High-fat versus standard diet in epididymal fat of wild-type male mice

Adult male wild-type C57BL/6J mice were fed either a standard diet or a high-fat diet for several weeks. Epididymal white fat was collected after a 24-hour fast followed by 3 hours of refeeding and profiled by untargeted LC-MS.

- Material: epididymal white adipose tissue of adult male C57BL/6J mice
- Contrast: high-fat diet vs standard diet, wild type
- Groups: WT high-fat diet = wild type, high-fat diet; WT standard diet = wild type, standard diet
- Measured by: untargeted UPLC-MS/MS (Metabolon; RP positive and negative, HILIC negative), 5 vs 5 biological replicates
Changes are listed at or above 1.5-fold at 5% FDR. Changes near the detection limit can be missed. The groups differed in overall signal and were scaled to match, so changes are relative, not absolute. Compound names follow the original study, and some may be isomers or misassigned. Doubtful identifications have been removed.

Of 527 compounds tested, 25 were higher and 19 lower in “WT high-fat diet” than in “WT standard diet”.

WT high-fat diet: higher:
name,factor,q
Lauric acid,19x,8e-05
PC 14:0_20:4,9.6x,0.0003
PC 14:0_16:0,8.8x,0.0001
CAR 12:0,7.3x,0.0001
Cer 32:1;O2,6.2x,0.0002
MG 14:0,5.8x,0.0002
FA 12:1,5.7x,0.0009
3-Hydroxybutyric acid,5.7x,0.0005
SM 18:1;O2/14:0 or SM 16:1;O2/16:0,4.9x,0.0007
2-Oxoglutaric acid,4.5x,0.02
Myristic acid,4.3x,0.004
3-Methyl-2-oxobutanoic acid,4.1x,0.03
3-Hydroxyoctanoic acid,3.6x,0.007
2-Hydroxyglutaric acid,3.5x,0.0002
Capric acid,3.1x,0.02
3-Hydroxydodecanoic acid,2.7x,0.04
3-Methyl-2-oxovaleric acid,2.7x,0.03
3-Hydroxydecanoic acid,2.6x,0.04
N5-Acetylornithine,2.4x,0.02
FA 14:1,2.4x,0.03
CAR 14:0,2.2x,0.03
PC 18:0_20:4,2x,0.02
PC 16:0_16:1,1.9x,0.02
Glutamic acid,1.8x,0.01
Gulonic acid,1.8x,0.03

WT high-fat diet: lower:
metabolite,factor,q
DG 18:2_18:3,4.9x,0.0005
DG 18:2_18:2,4.3x,0.0004
PC 18:2_18:3,2.4x,0.006
FA 18:3,2.3x,0.02
PE P-16:0/18:1,2.1x,0.005
Sucrose,2x,0.04
LPI 18:2,1.9x,0.03
PE 18:2_18:2,1.9x,0.04
PE P-18:0/18:2,1.8x,0.02
PC 18:2_18:2,1.8x,0.02
delta-Tocopherol,1.8x,0.03
DG 16:1_18:2,1.8x,0.03
PE P-16:0/18:2,1.7x,0.05
DG 18:1_18:2,1.7x,0.007
Linoleic acid,1.7x,0.02
Ergothioneine,1.7x,0.02
CAR 3:0,1.7x,0.005
PE 18:1_22:6,1.6x,0.007
DG 16:0_18:2,1.6x,0.02

On the high-fat diet, lauric acid, myristate-containing lipids and medium-chain 3-hydroxy fatty acids rise, along with the ketone body 3-hydroxybutyrate. Diacylglycerols and phosphatidylcholines carrying linoleate or linolenate fall, as does free linolenic acid. Many of these shifts likely mirror differences in the fats each diet supplies rather than changes in adipose metabolism alone.